== Sugar phosphates and TCA-cycle acids in whole wild-type Caenorhabditis elegans young adults ==

Wild-type (N2 Bristol) C. elegans were grown on E. coli OP50 to the young adult stage, then washed and frozen as whole-animal pellets. Polar extracts were analysed by hydrophilic interaction chromatography with negative-mode mass spectrometry. Signals were read out for a small targeted set of central carbon metabolites, covering glycolytic and trehalose-pathway sugar phosphates and tricarboxylic acid cycle intermediates.

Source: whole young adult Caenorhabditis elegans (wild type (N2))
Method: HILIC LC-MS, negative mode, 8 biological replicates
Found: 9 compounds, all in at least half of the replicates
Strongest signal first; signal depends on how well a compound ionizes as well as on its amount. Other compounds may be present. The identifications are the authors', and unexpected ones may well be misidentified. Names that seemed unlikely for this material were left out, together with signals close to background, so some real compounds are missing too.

Trehalose
UDP-glucose
Malic acid
Succinic acid
Glucose 1-phosphate
Trehalose 6-phosphate
Glucose 6-phosphate
Fructose 1,6-bisphosphate
2-Oxoglutaric acid

Trehalose, the main circulating and storage sugar of nematodes, ranks first, and its precursor trehalose 6-phosphate and the nucleotide sugar UDP-glucose are also detected. Because only a handful of preselected compounds were measured, the ranking is among these metabolites alone and reflects ionization efficiency as well as amount.